Title: PE O-16:0_20:4

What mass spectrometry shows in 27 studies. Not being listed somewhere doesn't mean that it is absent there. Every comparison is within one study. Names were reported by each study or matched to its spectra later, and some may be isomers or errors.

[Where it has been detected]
• blood plasma (Homo sapiens) [2 studies]
• blood serum (Homo sapiens) [2 studies]
• liver (Mus musculus) [2 studies]
• blood serum (Bos taurus) [1 study]
• HCT116 cells (Homo sapiens) [1 study]
• LIM1215 cells (Homo sapiens) [1 study]
• NCI-H460 cells (Homo sapiens) [1 study]
• HEC-1-B cells (Homo sapiens) [1 study]
• urine (Homo sapiens) [1 study]
• cerebral cortex (Homo sapiens) [1 study]
• SW1990 cells (Homo sapiens) [1 study]
• breast cancer cell lines (Homo sapiens) [1 study]
• EO771 cells (Mus musculus) [1 study]
• sperm (Mus musculus) [1 study]
• heart (Mus musculus) [1 study]
• skin wound (Mus musculus) [1 study]
• skin (Mus musculus) [1 study]
• colon (Mus musculus) [1 study]
• C2C12 cells (Mus musculus) [1 study]
• subcutaneous adipose tissue (Mus musculus) [1 study]
• blood serum (Mus musculus) [1 study]
• backfat (Sus scrofa) [1 study]
• liver (Sus scrofa) [1 study]
• blubber (Tursiops truncatus) [1 study]

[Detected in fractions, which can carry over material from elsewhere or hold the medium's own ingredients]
• brain, synaptic junctions (Mus musculus) [1 study]

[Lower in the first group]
• mouse EO771 breast cancer cells; palmitoleic acid (5 µM, 2 days) vs DMSO: 1.6x (n=3)
• human HCT116 colorectal cancer cells; ECI2 overexpression vs negative control vector: 1.9x (n=3)
• biofilm-infected diabetic skin wound tissue of C57BL/6J mice; Rhein hydrogel vs vehicle: 1.9x (n=3)